== PE 42:7 ==

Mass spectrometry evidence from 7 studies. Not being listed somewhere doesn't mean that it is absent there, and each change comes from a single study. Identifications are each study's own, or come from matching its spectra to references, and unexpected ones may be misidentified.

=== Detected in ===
Huh7 cells (Homo sapiens) | 1 study
heart left ventricle (Homo sapiens) | 1 study
neuroblastoma PDX-derived organoid cells (Homo sapiens) | 1 study
gastrocnemius muscle (Mus musculus) | 1 study
heart (Mus musculus) | 1 study
liver (Mus musculus) | 1 study
ovary (Mytilus edulis) | 1 study
testis (Mytilus edulis) | 1 study

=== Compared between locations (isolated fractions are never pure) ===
Mytilus edulis | ovary vs testis | 9.4x lower (n=43)